**2-Hydroxyheptanoic acid**

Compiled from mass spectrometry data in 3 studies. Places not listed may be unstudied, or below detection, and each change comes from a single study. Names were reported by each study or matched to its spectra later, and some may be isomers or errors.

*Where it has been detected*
  blood plasma (Homo sapiens) | 1 study
  epididymal white adipose tissue (Mus musculus) | 1 study
  cecal content (Rattus norvegicus) | 1 study
  blood serum (Rattus norvegicus) | 1 study